Title: Targeted metabolites in urine of 6-week-old wild-type FVB-background male mice

Urine was collected from young male wild-type mice that served as littermate controls in a study of the mdr1a-knockout model of spontaneous colitis. The mice were co-housed with the knockouts to share gut microbiota, fed autoclaved chow and given acidified water. The panel covers a small set of known urinary metabolites, including amino acids, creatine, hippuric acid and lysophosphatidylcholines, measured by reversed-phase liquid chromatography-mass spectrometry.

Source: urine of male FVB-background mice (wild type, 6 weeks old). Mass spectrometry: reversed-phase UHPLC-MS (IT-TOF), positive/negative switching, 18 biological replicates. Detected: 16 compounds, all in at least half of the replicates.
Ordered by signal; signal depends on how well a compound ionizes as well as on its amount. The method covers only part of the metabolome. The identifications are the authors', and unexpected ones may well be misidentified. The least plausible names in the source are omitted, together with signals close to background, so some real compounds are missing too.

name	found in
Hippuric acid	18/18
Leucine	18/18
Creatine	18/18
Isoleucine	18/18
Phenylalanine	18/18
Methionine	18/18
LPC 16:0	18/18
LPC 18:0	18/18
Tyrosine	18/18
Valine	18/18
Proline	18/18
Alanine	16/18
Tryptophan	18/18
Arginine	18/18
Glycine	18/18
Threonine	9/18

Hippuric acid has the highest signal. It is the glycine conjugate of benzoate, formed largely from gut-microbial breakdown of dietary aromatic compounds, so its level partly reflects microbial activity. Creatine was used as an internal standard for data normalisation, so its value is not an independent measurement.